SM 38:2;O2

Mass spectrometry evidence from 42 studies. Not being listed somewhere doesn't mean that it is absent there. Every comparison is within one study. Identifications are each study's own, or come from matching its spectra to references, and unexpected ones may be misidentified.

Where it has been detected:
blood plasma (Homo sapiens) — 8 studies
blood serum (Homo sapiens) — 4 studies
heart (Mus musculus) — 4 studies
blood serum (Mus musculus) — 3 studies
liver (Mus musculus) — 2 studies
lung (Canis lupus familiaris) — 1 study
lung (Canis lupus familiaris with Toxocara canis) — 1 study
peripheral blood mononuclear cells (Homo sapiens) — 1 study
skeletal muscle (Homo sapiens) — 1 study
heart left ventricle (Homo sapiens) — 1 study
colorectal tumor (Homo sapiens) — 1 study
neuroblastoma PDX-derived organoid cells (Homo sapiens) — 1 study
tear fluid (Homo sapiens) — 1 study
N/TERT-1 cells (Homo sapiens) — 1 study
breast milk (Homo sapiens) — 1 study
Ramos cells (Homo sapiens) — 1 study
feces (Homo sapiens) — 1 study
blood plasma (Homo sapiens with Plasmodium falciparum) — 1 study
corpus callosum (Homo sapiens) — 1 study
breast cancer cell lines (Homo sapiens) — 1 study
C2C12 cells (Mus musculus) — 1 study
blood plasma (Mus musculus) — 1 study
lens fiber cells (Mus musculus) — 1 study
epididymal white adipose tissue (Mus musculus) — 1 study
skeletal muscle (Mus musculus) — 1 study
visceral white adipose tissue (Mus musculus) — 1 study
embryonic stem cells (Mus musculus) — 1 study
brown adipose tissue (Mus musculus) — 1 study
colon contents (Mus musculus) — 1 study
colon contents (Mus musculus with Trichinella spiralis) — 1 study
blood serum (Rattus norvegicus) — 1 study
heart (Sus scrofa) — 1 study

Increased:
Trichinella spiralis infection (8 dpi) vs uninfected, in colon contents of male C57BL/6 mice: 9.1x (n=6)
dry eye disease vs healthy, in human tear fluid collected on Schirmer strips: 1.9x (n=3)

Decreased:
Scd1 knockout vs wild type, both differentiated for 96 h, in mouse C2C12 cells: 1.8x (n=3)